Positive-mode metabolite changes in Mesotaenium endlicherianum 5 h after the start of a 3 h UV-B exposure

Cells of the streptophyte alga Mesotaenium endlicherianum, grown on cellophane over solid medium, received 3 h of UV-B peaking at 311 nm. They were harvested 5 h after exposure began, two hours after the UV-B lamps were switched off. Comparison cells stayed under the same visible light without UV-B. Extracts were normalized to dry weight.

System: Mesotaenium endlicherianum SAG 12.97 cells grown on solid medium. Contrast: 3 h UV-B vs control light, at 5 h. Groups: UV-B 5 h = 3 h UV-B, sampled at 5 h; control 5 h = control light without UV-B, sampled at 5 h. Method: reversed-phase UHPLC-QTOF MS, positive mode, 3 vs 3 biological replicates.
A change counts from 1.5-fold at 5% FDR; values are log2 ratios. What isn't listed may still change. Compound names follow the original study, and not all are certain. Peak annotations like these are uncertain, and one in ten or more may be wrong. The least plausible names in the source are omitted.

Of 27 compounds tested, 11 were higher and 2 lower in “UV-B 5 h” than in “control 5 h”.

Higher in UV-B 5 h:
Leucine — +2.2
Uracil — +1.8
Tryptophan — +1.8
Valine — +1.7
Glycerophosphocholine — +1.5
5'-Methylthioadenosine — +1.4
Choline — +1.4
Phenylalanine — +1.2
Guanosine — +1.1
Proline — +1.0
Methionine — +0.6

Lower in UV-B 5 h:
Serine — -1.8
S-Adenosylhomocysteine — -0.9

Serine falls 3.5-fold, while leucine rises 4.7-fold and uracil, tryptophan and valine more than 3-fold. S-Adenosylhomocysteine is also lower after UV-B.